Positive-mode metabolite profile of serum from postmenopausal women with endometrial cancer

Serum was collected from postmenopausal patients with endometrial cancer, some of whom also had metabolic syndrome (abdominal obesity, hyperglycaemia, hypertension and dyslipidaemia together). Patients with and without metabolic syndrome are pooled here. Metabolites were extracted by methanol protein precipitation and profiled by liquid chromatography–mass spectrometry in positive ion mode, then annotated by accurate mass and retention time.

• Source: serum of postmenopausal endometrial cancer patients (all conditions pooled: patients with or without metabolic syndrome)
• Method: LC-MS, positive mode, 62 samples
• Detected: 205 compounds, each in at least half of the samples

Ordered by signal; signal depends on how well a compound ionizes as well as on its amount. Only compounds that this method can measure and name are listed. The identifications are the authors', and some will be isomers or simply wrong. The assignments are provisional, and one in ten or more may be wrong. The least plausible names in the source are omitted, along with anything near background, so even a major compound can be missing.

1. Betaine
2. Creatinine
3. Carnitine
4. LPC 16:0
5. Choline
6. LPC 18:2
7. PC 34:2
8. Glycerophosphocholine
9. Hypoxanthine
10. LPC 18:0
11. Arginine
12. LPC 20:4
13. PC 36:4
14. Glutamine
15. SM 34:1;O2
16. LPC 18:1
17. Creatine
18. Lysine
19. PC 34:1
20. PC 36:2
21. Leucine
22. PC 36:3
23. Proline
24. PC 38:4
25. Phenylalanine
26. CAR 2:0
27. PC 38:6
28. Ornithine
29. alpha-Tocopherol
30. Isoleucine
31. LPC 22:6
32. Valine
33. PC 38:5
34. Pipecolic acid
35. Histidine
36. Tryptophan
37. LPC 14:0
38. Alanine
39. PC 38:3
40. SM 18:0;O2/16:0
41. Phe-Phe
42. LPC 22:5
43. PC 40:6
44. PC P-18:1/20:3 or PC P-16:0/22:4
45. ADMA
46. Glutamic acid
47. PC 34:3
48. Threonine or Homoserine
49. PC 36:5
50. PC P-36:4
51. N-Acetylhistidine
52. LPC 18:3
53. CAR 3:0
54. CAR 10:0
55. N6,N6,N6-Trimethyllysine
56. PC 32:1
57. CAR 4:0
58. Phytosphingosine
59. LPC 17:0
60. CAR 10:1
61. 2-Methylbutyrylcarnitine
62. Citrulline
63. Dimethylglycine
64. Methionine
65. PC 40:5
66. Trimethylamine N-oxide
67. PC 32:0
68. Serine
69. PC P-16:0/22:5 or PC P-18:1/20:4
70. 1-Methylnicotinamide
71. Bilirubin
72. CAR 18:2
73. Asparagine
74. LPE 16:0
75. LPE 20:4
76. PC P-34:1
77. PC 35:2
78. CAR 18:1
79. Spermine
80. LPC 20:2
81. PC P-36:2
82. CAR 16:0
83. CAR 8:0
84. LPC 22:4
85. CAR 6:0
86. Linoleic acid
87. PC 40:7
88. N1-Acetylspermidine
89. Taurine
90. PC 33:2
91. Nicotinamide
92. CAR 14:1
93. CAR 12:0
94. CAR 14:2
95. PE 38:4
96. Tyrosine
97. CAR 12:1
98. PE P-38:5
99. PC O-34:1
100. PE P-38:4
101. PC P-34:0
102. LPE 18:1
103. PE 38:6
104. PC 37:4
105. Inosine
106. 3-Hydroxy-N6,N6,N6-trimethyllysine
107. 1-Methyladenosine
108. LPC O-18:2
109. LPC 20:1
110. Trigonelline
111. Pantothenic acid
112. Glycine
113. PC P-38:6
114. Phe-Ile or Leu-Phe
115. Aspartic acid
116. PE 36:4
117. CAR 14:0
118. Gln-Glu
119. PE P-38:6
120. PC 38:7
121. PC 33:1
122. Kynurenine
123. N-Acetylputrescine
124. CAR 16:1
125. Sphinganine
126. PE 34:2
127. Allantoic acid
128. Glycochenodeoxycholic acid
129. Glycoursodeoxycholic acid
130. LPE 20:1
131. PC 30:0
132. PE 38:5
133. PC P-32:0
134. PC 40:8
135. PE 40:6
136. 4-Acetamidobutanoic acid
137. Pyridoxamine
138. 7-Methylguanine
139. PC 34:4
140. Uracil
141. Trp-Phe
142. Glycerophosphoethanolamine
143. Oleamide
144. Glucosamine
145. LPE 20:3
146. Ergothioneine
147. PC 36:0
148. LPC 20:0
149. Hercynine
150. N-Acetylornithine
151. Cer 18:1;O2/16:0
152. S1P
153. Gly-Thr or Ser-Ala
154. CAR 16:2
155. Guanidoacetic acid
156. LPC 19:0
157. Biliverdin
158. LPE 22:5
159. CAR 8:0;OH
160. CAR 12:2
161. CAR 18:3
162. CAR 5:1
163. gamma-Glu-Gly or Glu-Gly
164. PE 34:1
165. Gly-Leu or N-Acetyllysine
166. Asp-Phe
167. Glycerophosphoinositol
168. Nicotine
169. PC P-36:5
170. 3-Hydroxyisovalerylcarnitine
171. Glu-Lys or Lys-Glu
172. 3alpha,7alpha-Dihydroxycoprostanic acid
173. Serotonin
174. LPI 18:0
175. Calcidiol or 7alpha-Hydroxy-4-cholesten-3-one
176. Uric acid
177. gamma-Glu-Leu
178. CAR 10:0;OH
179. Hypotaurine
180. Biotin
181. Val-Arg or Arg-Val
182. CAR 3:0;DC
183. Homocitrulline
184. Glu-Ala
185. Oleoyl ethanolamide
186. 3alpha,7alpha,12alpha-Trihydroxy-5beta-cholestanoic acid
187. Arachidoyl ethanolamide
188. 5'-Methylthioadenosine
189. Glu-Val or Val-Glu
190. CAR 20:1
191. Linoleoyl ethanolamide
192. CAR 6:0;OH
193. Glu-Arg
194. LPE O-18:0
195. CAR 4:0;OH
196. LPE 15:0
197. Glycocholic acid
198. Gly-Asp
199. Cholic acid
200. LPI 16:0
201. Carnosine
202. Succinylcarnitine
203. beta-Cryptoxanthin
204. Glutathione
205. His-Trp

Betaine and creatinine rank highest, followed by carnitine, choline, lysophosphatidylcholines and phosphatidylcholines. The quaternary amines and choline-containing lipids carry a fixed positive charge, which favours their detection in positive mode. Amino acids and a series of short- and long-chain acylcarnitines are also present, with acetylcarnitine the most abundant acylcarnitine.